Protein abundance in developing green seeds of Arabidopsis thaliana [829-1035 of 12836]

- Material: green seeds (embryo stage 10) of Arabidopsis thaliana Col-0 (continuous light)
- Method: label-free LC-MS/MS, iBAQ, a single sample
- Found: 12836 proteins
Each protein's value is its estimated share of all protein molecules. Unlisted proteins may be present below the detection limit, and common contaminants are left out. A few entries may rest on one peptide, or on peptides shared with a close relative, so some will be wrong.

829. SDH2-1, Succinate dehydrogenase [ubiquinone] iron-sulfur subunit 1, mitochondrial [Q8LBZ7] [0.022%]
830. ALAAT1, Alanine aminotransferase 1, mitochondrial [F4I7I0] [0.022%]
831. ECP63, Late embryogenesis abundant protein ECP63 [Q9SKP0] [0.022%]
832. CCT8, T-complex protein 1 subunit theta [Q94K05] [0.022%]
833. PUMP1, Mitochondrial uncoupling protein 1 [O81845] [0.022%]
834. At2g44540, Endoglucanase 12 [O64889] [0.022%]
835. AAE20, Benzoate--CoA ligase, peroxisomal [Q9SS01] [0.022%]
836. HSP90-5, Heat shock protein 90-5, chloroplastic [Q9SIF2] [0.022%]
837. RPS19C, Small ribosomal subunit protein eS19x [Q9FNP8] [0.022%]
838. PYRE-F, Uridine 5'-monophosphate synthase [Q42586] [0.022%]
839. SMD1B, Small nuclear ribonucleoprotein SmD1b [Q9SY09] [0.022%]
840. UGE1, Bifunctional UDP-glucose 4-epimerase and UDP-xylose 4-epimerase 1 [Q42605] [0.022%]
841. At1g14810, Semialdehyde dehydrogenase family protein [AT1G14810] [0.022%]
842. At1g03680, Thioredoxin M1, chloroplastic [O48737] [0.022%]
843. RBG5, Glycine-rich RNA-binding protein 5, mitochondrial [Q9C909] [0.022%]
844. At1g70730, Probable phosphoglucomutase, cytoplasmic 2 [Q9SGC1] [0.021%]
845. FRO1, NADH dehydrogenase [ubiquinone] iron-sulfur protein 4, mitochondrial [Q9FJW4] [0.021%]
846. At4g21020, Late embryogenesis abundant protein (LEA) family protein [AT4G21020] [0.021%]
847. ALDH5F1, Succinate-semialdehyde dehydrogenase, mitochondrial [Q9SAK4] [0.021%]
848. At1g02816, Uncharacterized protein [AT1G02816] [0.021%]
849. PER27, Peroxidase 27 [Q43735] [0.021%]
850. At3g54400, Peptidase A1 domain-containing protein [AT3G54400] [0.021%]
851. At3g26720, Alpha-mannosidase At3g26720 [P94078] [0.021%]
852. At1g62020, Coatomer subunit alpha-1 [Q94A40] [0.021%]
853. GLX2-2, Hydroxyacylglutathione hydrolase cytoplasmic [O24496] [0.021%]
854. RPN1A, 26S proteasome non-ATPase regulatory subunit 2 homolog A [Q9SIV2] [0.021%]
855. At4g29120, Probable 3-hydroxyisobutyrate dehydrogenase-like 1, mitochondrial [Q9SZE1] [0.021%]
856. At5g13450, ATP synthase subunit O, mitochondrial [Q96251] [0.021%]
857. STR1, Thiosulfate/3-mercaptopyruvate sulfurtransferase 1, mitochondrial [O64530] [0.021%]
858. CBSX3, CBS domain-containing protein CBSX3, mitochondrial [Q9LEV3] [0.021%]
859. GSH2, Glutathione synthetase, chloroplastic [P46416] [0.021%]
860. SYT1, Synaptotagmin-1 [Q9SKR2] [0.021%]
861. At2g20760, Clathrin light chain 1 [Q9SKU1] [0.021%]
862. At5g51950, Uncharacterized protein At5g51950 [AT5G51950] [0.021%]
863. LYSA2, Diaminopimelate decarboxylase 2, chloroplastic [Q94A94] [0.021%]
864. At5g39410, Probable mitochondrial saccharopine dehydrogenase-like oxidoreductase At5g39410 [Q8LGI2] [0.021%]
865. G6PD6, Glucose-6-phosphate 1-dehydrogenase 6, cytoplasmic [Q9FJI5] [0.021%]
866. SSL12, Protein STRICTOSIDINE SYNTHASE-LIKE 12 [P94111] [0.021%]
867. PAL4, Phenylalanine ammonia-lyase 4 [Q9SS45] [0.021%]
868. SPP2, Probable sucrose-phosphatase 2 [Q9SJ66] [0.021%]
869. OL3, Oleosin 14.9 kDa [Q43284] [0.021%]
870. AT1G20225 [0.021%]
871. FIB1, rRNA 2'-O-methyltransferase fibrillarin 1 [Q9FEF8] [0.021%]
872. At1g62210, (thale cress) hypothetical protein [AT1G62210] [0.021%]
873. SBP2, Selenium-binding protein 2 [Q93WN0] [0.021%]
874. RHM1, Trifunctional UDP-glucose 4,6-dehydratase/UDP-4-keto-6-deoxy-D-glucose 3,5-epimerase/UDP-4-keto-L-rhamnose-reductase RHM1 [Q9SYM5] [0.021%]
875. PHS2, Alpha-glucan phosphorylase 2, cytosolic [Q9SD76] [0.021%]
876. TIF3C1, Eukaryotic translation initiation factor 3 subunit C [O49160] [0.021%]
877. At5g42100, Glucan endo-1,3-beta-glucosidase 10 [Q9FHX5] [0.021%]
878. XTH25, Probable xyloglucan endotransglucosylase/hydrolase protein 25 [Q38907] [0.021%]
879. At4g33820, Endo-1,4-beta-xylanase 5-like [Q84WT5] [0.021%]
880. SCPL51, Serine carboxypeptidase-like 51 [Q67Y83] [0.021%]
881. RPL18B, Large ribosomal subunit protein eL18y [P42791] [0.021%]
882. UBL5, Ubiquitin-like protein 5 [Q9FGZ9] [0.02%]
883. PAD1, Proteasome subunit alpha type-7-A [P30186] [0.02%]
884. S-ACP-DES5, Stearoyl-[acyl-carrier-protein] 9-desaturase 5, chloroplastic [Q9M879] [0.02%]
885. UBA1, Ubiquitin-activating enzyme E1 1 [P93028] [0.02%]
886. PME59, Probable pectinesterase/pectinesterase inhibitor 59 [Q9FHN5] [0.02%]
887. At3g15360, Thioredoxin M4, chloroplastic [Q9SEU6] [0.02%]
888. GAMMACA1, Gamma carbonic anhydrase 1, mitochondrial [Q9FWR5] [0.02%]
889. TMN1, Transmembrane 9 superfamily member 1 [Q940G0] [0.02%]
890. At5g08530, NADH dehydrogenase [ubiquinone] flavoprotein 1, mitochondrial [Q9FNN5] [0.02%]
891. TIF3K1, Eukaryotic translation initiation factor 3 subunit K [Q9SZA3] [0.02%]
892. PLP3, Patatin-like protein 3 [O23181] [0.02%]
893. PSAE1, Photosystem I reaction center subunit IV A, chloroplastic [Q9S831] [0.02%]
894. At2g40660, Nucleic acid-binding, OB-fold-like protein [AT2G40660] [0.02%]
895. At4g21580, Enoyl reductase (ER) domain-containing protein [AT4G21580] [0.02%]
896. FOLB3, Probable dihydroneopterin aldolase 3 [Q6GKX5] [0.02%]
897. ACLA-1, ATP-citrate synthase alpha chain protein 1 [Q9SGY2] [0.02%]
898. ACT1 [AT3G53750] [0.02%]
899. At2g19940, Probable N-acetyl-gamma-glutamyl-phosphate reductase, chloroplastic [Q93Z70] [0.02%]
900. UCRY, Cytochrome b-c1 complex subunit 10, mitochondrial [Q94K78] [0.02%]
901. CHLP, Geranylgeranyl diphosphate reductase, chloroplastic [Q9CA67] [0.02%]
902. PAB4, Polyadenylate-binding protein 4 [O22173] [0.02%]
903. GAMMACA3, Gamma carbonic anhydrase 3, mitochondrial [Q94AU7] [0.02%]
904. MET1, Protein MET1, chloroplastic [Q94BS2] [0.02%]
905. THFS, Formate--tetrahydrofolate ligase [Q9SPK5] [0.02%]
906. ALDH10A9, Aminoaldehyde dehydrogenase ALDH10A9, peroxisomal [Q9STS1] [0.02%]
907. RBP45A, Polyadenylate-binding protein RBP45A [Q9FPJ8] [0.02%]
908. CYFBP, Fructose-1,6-bisphosphatase, cytosolic [Q9MA79] [0.02%]
909. CYP18-2, Peptidyl-prolyl cis-trans isomerase CYP18-2 [Q9SIH1] [0.02%]
910. XK2, Xylulose kinase 2 [Q949W8] [0.02%]
911. PDF1, Protodermal factor 1 [Q9S728] [0.02%]
912. At5g22880, Histone H2B.10 [Q9FFC0] [0.02%]
913. RGP3, UDP-arabinopyranose mutase 3 [O22666] [0.019%]
914. DHS1, Phospho-2-dehydro-3-deoxyheptonate aldolase 1, chloroplastic [P29976] [0.019%]
915. THRRS, Threonine--tRNA ligase, mitochondrial 1 [O04630] [0.019%]
916. TKL-2, Transketolase-2, chloroplastic [F4IW47] [0.019%]
917. At1g69460, Transmembrane emp24 domain-containing protein p24delta10 [Q8VY92] [0.019%]
918. AT3G53990 [0.019%]
919. RPN10, 26S proteasome non-ATPase regulatory subunit 4 homolog [P55034] [0.019%]
920. CYCLASE2, Cyclase-like protein 2 [Q94JT5] [0.019%]
921. At3g06610, DNA-binding enhancer protein-like protein [AT3G06610] [0.019%]
922. At3g15090, AT3g15090/K15M2_24 [AT3G15090] [0.019%]
923. At1g65270, ER membrane protein complex subunit 10 [AT1G65270] [0.019%]
924. DJ1B, Protein DJ-1 homolog B [Q9MAH3] [0.019%]
925. RABD2B, Ras-related protein RABD2b [Q9FPJ4] [0.019%]
926. CCT4, T-complex protein 1 subunit delta [Q9LV21] [0.019%]
927. IIL1, 3-isopropylmalate dehydratase large subunit, chloroplastic [Q94AR8] [0.019%]
928. At2g25280, Protein MEMO1 [AT2G25280] [0.019%]
929. HDT3, Histone deacetylase HDT3 [Q9LZR5] [0.019%]
930. GLL23, Inactive GDSL esterase/lipase-like protein 23 [Q8W4H8] [0.019%]
931. SPH5, S-protein homolog 5 [O23020] [0.019%]
932. SIR, Assimilatory sulfite reductase (ferredoxin), chloroplastic [Q9LZ66] [0.019%]
933. PURA, Adenylosuccinate synthetase, chloroplastic [Q96529] [0.019%]
934. PAL1, Phenylalanine ammonia-lyase 1 [P35510] [0.019%]
935. At4g02340, soluble epoxide hydrolase [AT4G02340] [0.019%]
936. At3g63540, Thylakoid lumenal 19 kDa protein, chloroplastic [P82658] [0.019%]
937. GLP4, Germin-like protein subfamily 2 member 1 [P94014] [0.019%]
938. VHA-E1, V-type proton ATPase subunit E1 [Q39258] [0.019%]
939. At4g32790, Exostosin GT47 domain-containing protein [AT4G32790] [0.019%]
940. FUC95A, Alpha-L-fucosidase 2 [Q8L7W8] [0.019%]
941. SMD3B, Small nuclear ribonucleoprotein SmD3b [Q9LM92] [0.019%]
942. At4g05400, At4g05400 [AT4G05400] [0.019%]
943. PYD3, Beta-ureidopropionase [Q8H183] [0.019%]
944. NTF2B, Nuclear transport factor 2B [Q9C7F5] [0.019%]
945. UXS2, UDP-glucuronic acid decarboxylase 2 [Q9LZI2] [0.019%]
946. RPL5B, Large ribosomal subunit protein uL18y [P49227] [0.019%]
947. OEP24B, Outer envelope pore protein 24B, chloroplastic [Q8H0Y1] [0.019%]
948. CAD4, Cinnamyl alcohol dehydrogenase 4 [P48523] [0.019%]
949. AT5G16660 [0.019%]
950. At3g17020, AT3g17020/K14A17_14 [AT3G17020] [0.019%]
951. At5g08300, Succinate--CoA ligase [ADP-forming] subunit alpha-1, mitochondrial [P68209] [0.019%]
952. At4g09670, Uncharacterized oxidoreductase At4g09670 [Q9SZ83] [0.019%]
953. RBP45C, Polyadenylate-binding protein RBP45C [Q93W34] [0.019%]
954. At2g33410, RRM domain-containing protein [AT2G33410] [0.019%]
955. At4g02360, T14P8.17 [AT4G02360] [0.019%]
956. UP3, Stress-response A/B barrel domain-containing protein UP3 [Q9SIP1] [0.019%]
957. AGAL3, Alpha-galactosidase 3 [Q8VXZ7] [0.019%]
958. P2, NADP-dependent alkenal double bond reductase P2 [Q39173] [0.019%]
959. ILL4, IAA-amino acid hydrolase ILR1-like 4 [O04373] [0.019%]
960. RPL27AC, Large ribosomal subunit protein uL15x [P49637] [0.019%]
961. At3g16895, Defensin-like protein 47 [Q3E7C7] [0.018%]
962. At3g11710, Lysine--tRNA ligase, cytoplasmic [Q9ZPI1] [0.018%]
963. EMB1467, NADH dehydrogenase [ubiquinone] iron-sulfur protein 1, mitochondrial [Q9FGI6] [0.018%]
964. At2g04520, Eukaryotic translation initiation factor 4C [AT2G04520] [0.018%]
965. LHCA1, Chlorophyll a-b binding protein 6, chloroplastic [Q01667] [0.018%]
966. FRS12, Protein FAR1-RELATED SEQUENCE 12 [Q3E7I5] [0.018%]
967. HEXO3, Beta-hexosaminidase 3 [Q8L7S6] [0.018%]
968. CBSX1, CBS domain-containing protein CBSX1, chloroplastic [O23193] [0.018%]
969. RPL10AA, Large ribosomal subunit protein uL1z [Q8VZB9] [0.018%]
970. BIP3, Heat shock 70 kDa protein BIP3 [Q8H1B3] [0.018%]
971. RPL7AA, Large ribosomal subunit protein eL8z [P49692] [0.018%]
972. OST3B, Probable dolichyl-diphosphooligosaccharide--protein glycosyltransferase subunit 3B [Q9SYB5] [0.018%]
973. At1g19130, RmlC-like jelly roll fold protein [AT1G19130] [0.018%]
974. DCR, BAHD acyltransferase DCR [Q9FF86] [0.018%]
975. At1g18070, T10F20.8 protein [AT1G18070] [0.018%]
976. At3g51890, Clathrin light chain 3 [F4J5M9] [0.018%]
977. SEC13B, Protein transport protein SEC13 homolog B [O64740] [0.018%]
978. LKHA4, Leucine aminopeptidase [Q9FY49] [0.018%]
979. MES6, Putative methylesterase 6 [F4IMK2] [0.018%]
980. AT4G10750 [0.018%]
981. AMC4, Metacaspase-4 [O64517] [0.018%]
982. PRA1B4, PRA1 family protein B4 [O80915] [0.018%]
983. OST1B, Dolichyl-diphosphooligosaccharide--protein glycosyltransferase subunit 1B [Q9ZUA0] [0.018%]
984. HEMC, Porphobilinogen deaminase, chloroplastic [Q43316] [0.018%]
985. CP31B, RNA-binding protein CP31B, chloroplastic [Q9FGS0] [0.018%]
986. OST1A, Dolichyl-diphosphooligosaccharide--protein glycosyltransferase subunit 1A [Q9SFX3] [0.018%]
987. RPI3, Probable ribose-5-phosphate isomerase 3, chloroplastic [Q9S726] [0.018%]
988. BPA1, Binding partner of ACD11 1 [Q9LFD5] [0.018%]
989. PBB1, Proteasome subunit beta type-7-A [O23710] [0.018%]
990. At5g63680, Pyruvate kinase [AT5G63680] [0.018%]
991. ACX1, Peroxisomal acyl-coenzyme A oxidase 1 [O65202] [0.018%]
992. At4g23895, AT4G23895 protein [AT4G23895] [0.018%]
993. ERDJ3B, DnaJ protein ERDJ3B [Q9LZK5] [0.018%]
994. RGP5, Probable UDP-arabinopyranose mutase 5 [Q9FFD2] [0.018%]
995. CARB, Carbamoyl phosphate synthase arginine-specific large chain, chloroplastic [Q42601] [0.018%]
996. RPL27C, Large ribosomal subunit protein eL27x [P51419] [0.018%]
997. PDCB4, PLASMODESMATA CALLOSE-BINDING PROTEIN 4 [Q93V72] [0.018%]
998. BIP1, Heat shock 70 kDa protein BIP1 [Q9LKR3] [0.018%]
999. At1g78520, Carbohydrate-binding X8 domain superfamily protein [AT1G78520] [0.018%]
1000. RSZ21, Serine/arginine-rich splicing factor RSZ21 [O81127] [0.018%]
1001. DTX19, Protein DETOXIFICATION 19 [Q9LUH2] [0.018%]
1002. At2g35605, (thale cress) hypothetical protein [AT2G35605] [0.018%]
1003. UPP, Uracil phosphoribosyltransferase, chloroplastic [Q9M336] [0.018%]
1004. PER2 [AT1G05250] [0.018%]
1005. WPP2, WPP domain-containing protein 2 [Q9C500] [0.018%]
1006. KTI5, Kunitz trypsin inhibitor 5 [Q9LMU2] [0.018%]
1007. MSR1, Protein MANNAN SYNTHESIS-RELATED 1 [Q9LU40] [0.018%]
1008. At2g39960, Signal peptidase complex subunit 2 [P58684] [0.018%]
1009. At2g25890, Oleosin [AT2G25890] [0.018%]
1010. UBC2, Ubiquitin-conjugating enzyme E2 2 [P42745] [0.018%]
1011. ALATS, Alanine--tRNA ligase [P36428] [0.018%]
1012. At3g02730, Thioredoxin F1, chloroplastic [Q9XFH8] [0.018%]
1013. LACS8, Long chain acyl-CoA synthetase 8 [Q9SJD4] [0.018%]
1014. ASD1, Alpha-L-arabinofuranosidase 1 [Q9SG80] [0.017%]
1015. CP29B, RNA-binding protein CP29B, chloroplastic [Q9ZUU4] [0.017%]
1016. AT3G52230 [0.017%]
1017. AT3G07720 [0.017%]
1018. At3g11930, UspA domain-containing protein [AT3G11930] [0.017%]
1019. At3g44330, Nicalin [AT3G44330] [0.017%]
1020. At1g53070, Lectin-like protein At1g53070 [Q9LNN2] [0.017%]
1021. AT4G38350 [0.017%]
1022. HOP2, Hsp70-Hsp90 organizing protein 2 [Q5XEP2] [0.017%]
1023. SSU3, 3-isopropylmalate dehydratase small subunit 3 [Q9LYT7] [0.017%]
1024. GGAT2, Glutamate--glyoxylate aminotransferase 2 [Q9S7E9] [0.017%]
1025. At5g66530, glucose-6-phosphate 1-epimerase [AT5G66530] [0.017%]
1026. atpF, ATP synthase subunit b, chloroplastic [P56759] [0.017%]
1027. At5g27430, Signal peptidase complex subunit 3B [Q53YF3] [0.017%]
1028. At5g44320, Eukaryotic translation initiation factor 3 subunit D [AT5G44320] [0.017%]
1029. OVA9, Glutamine--tRNA ligase, cytoplasmic [Q8W4F3] [0.017%]
1030. RPT3, 26S proteasome regulatory subunit 6B homolog [Q9SEI4] [0.017%]
1031. At2g26230, Uricase [O04420] [0.017%]
1032. PIP1-2, Aquaporin PIP1-2 [Q06611] [0.017%]
1033. ACA8, Calcium-transporting ATPase 8, plasma membrane-type [Q9LF79] [0.017%]
1034. TOC75-3, Protein TOC75-3, chloroplastic [Q9STE8] [0.017%]
1035. HSK, Homoserine kinase [Q8L7R2] [0.017%]